== Metabolite profile of Staphylococcus aureus strain BPH2819 cells in RPMI 1640 medium (HILIC LC-MS, negative mode) ==

This profile comes from the sepsis isolate S. aureus BPH2819. Cells were pre-grown in brain heart infusion broth, transferred to RPMI 1640 for 2 h at 37 °C, then rapidly chilled, washed in PBS and extracted. Extracts were analysed by HILIC chromatography coupled to negative-ion Q-TOF mass spectrometry, with identities confirmed against authentic standards.

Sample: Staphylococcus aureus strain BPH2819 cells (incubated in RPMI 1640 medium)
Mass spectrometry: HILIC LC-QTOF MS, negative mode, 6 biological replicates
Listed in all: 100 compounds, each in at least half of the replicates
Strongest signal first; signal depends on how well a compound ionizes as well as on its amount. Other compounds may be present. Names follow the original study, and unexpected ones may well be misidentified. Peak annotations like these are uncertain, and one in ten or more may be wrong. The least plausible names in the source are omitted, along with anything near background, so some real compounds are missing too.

1. Glutamic acid
2. GABA
3. N-Acetylglutamine
4. N-Acetyllysine
5. Aspartic acid
6. Alanine
7. Adenine
8. Glycolic acid
9. Proline
10. Glucosamine
11. Pyroglutamic acid
12. N-Acetylglutamic acid
13. Glutamine
14. Palmitic acid
15. Acetylglycine
16. Gluconic acid
17. Betaine
18. Phenylalanine
19. Phosphate
20. Citrulline
21. Ornithine
22. 2-Aminobutyric acid
23. NADH
24. 5-Aminolevulinic acid
25. Asparagine
26. dUMP
27. Guanine
28. Heptadecanoic acid
29. Methionine
30. Fructose
31. Leucine
32. Histidine
33. Succinic acid
34. Glycine
35. Malic acid
36. Mannitol
37. Coenzyme A
38. ADP
39. Acetoacetic acid
40. Valine
41. Threonine
42. Thiamine
43. Isoleucine
44. UMP
45. Taurine
46. Uridine
47. ATP
48. Myristic acid
49. Tyrosine
50. Fumaric acid
51. FAD
52. Deoxyuridine
53. N-Acetylornithine
54. Ureidopropionic acid
55. Gluconolactone
56. Acetyl-CoA
57. Ala-Gly
58. Threonic acid
59. GMP
60. Citric acid
61. UDP
62. Guanosine
63. Caprylic acid
64. UDP-N-acetylglucosamine
65. Capric acid
66. Orotic acid
67. Thiamine pyrophosphate
68. Glycerol
69. Lauric acid
70. dAMP
71. Cystathionine
72. Caproic acid
73. Ribose
74. 3-Phosphoglyceric acid
75. Methionine sulfoxide
76. Lysine
77. Glucose
78. Glyceric acid
79. Cytidine
80. Thymine
81. Serine
82. CMP
83. Arabinose
84. Malonic acid
85. Valeric acid
86. 2-Oxoglutaric acid
87. NADPH
88. Oxalic acid
89. N-Acetylmethionine
90. dGMP
91. Ribitol
92. GDP
93. Tryptophan
94. Phosphoenolpyruvic acid
95. Xanthine
96. Deoxycytidine; detected in 4 of 6
97. dCMP
98. 2'-Deoxyinosine 5'-monophosphate; detected in 5 of 6
99. Arginine; detected in 5 of 6
100. 1,5-Anhydroglucitol

Glutamic acid leads the list at about a fifth of the summed signal. GABA, N-acetylglutamine, N-acetyllysine and aspartic acid follow. Several acetylated amino acids, including N-acetylglutamic acid and acetylglycine, rank among the more intense signals.